Title: Metabolites in colon feces of sham-operated male C57BL/6J mice (negative-mode LC-MS)

Adult male C57BL/6J mice underwent a sham version of an experimental subarachnoid hemorrhage operation, with saline injected into the cistern near the optic chiasm instead of blood. Feces were taken from the colon 24 h later and profiled by untargeted reverse-phase LC-MS in negative ion mode. Fecal metabolites combine host secretions such as bile acids, dietary compounds and products of gut bacteria.

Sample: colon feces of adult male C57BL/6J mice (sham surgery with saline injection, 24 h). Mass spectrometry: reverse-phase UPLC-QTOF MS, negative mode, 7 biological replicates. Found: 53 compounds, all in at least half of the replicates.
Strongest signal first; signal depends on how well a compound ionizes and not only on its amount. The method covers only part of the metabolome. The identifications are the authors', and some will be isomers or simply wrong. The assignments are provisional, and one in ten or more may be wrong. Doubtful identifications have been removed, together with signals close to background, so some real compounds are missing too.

- Taurocholic acid
- LPE 18:1
- Hyodeoxycholic acid
- Dodecanedioic acid
- LPC 18:1
- Indole-3-carboxylic acid
- FA 22:6
- 9,12,13-TriHOME
- Monoketocholic acid
- Xanthine
- Pantothenic acid
- Enterolactone
- 9-HODE
- EPA
- Daidzein
- Sebacic acid
- Phenylalanine
- FA 22:5
- Azelaic acid
- Hypoxanthine
- 4-Pyridoxic acid
- Genistein
- Tetradecanedioic acid
- Deoxyuridine
- Undecanedioic acid
- Glutamic acid
- N-Acetylaspartic acid
- Suberic acid
- Indole-3-carboxaldehyde
- Inosine
- Tyrosine
- 4-Hydroxybenzaldehyde
- 3-Methyl-2-oxovaleric acid
- Xanthosine
- Valine
- Ornithine
- Glycitein
- Galacturonic acid
- Hexadecanedioic acid
- Protocatechuic acid
- Malic acid
- 3-Hydroxymyristic acid
- N-Acetylglutamic acid
- Succinic acid
- N-Acetylleucine
- Glyceric acid
- Methylmalonic acid
- Palmitoleic acid
- Valerylglycine
- FA 20:1
- Bilirubin
- Uracil
- NADP+	detected in 5 of 7

The most intense signal is the conjugated primary bile acid taurocholic acid, with hyodeoxycholic acid, a secondary bile acid typical of mice, also near the top. Soy isoflavones (daidzein, genistein, glycitein) and the microbial lignan product enterolactone reflect plant components of standard chow and their bacterial metabolism. Several medium- and long-chain dicarboxylic acids, from suberic to hexadecanedioic acid, are also detected.